His-Met

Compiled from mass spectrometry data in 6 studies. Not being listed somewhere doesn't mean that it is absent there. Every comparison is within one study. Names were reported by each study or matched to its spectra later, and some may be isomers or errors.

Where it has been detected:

midgut (Bombyx mori): 1 study
jejunal contents (Gallus gallus): 1 study
AGS cells (Homo sapiens): 1 study
cecal contents (Mus musculus): 1 study
feces (Mus musculus): 1 study
colon contents (Mus musculus): 1 study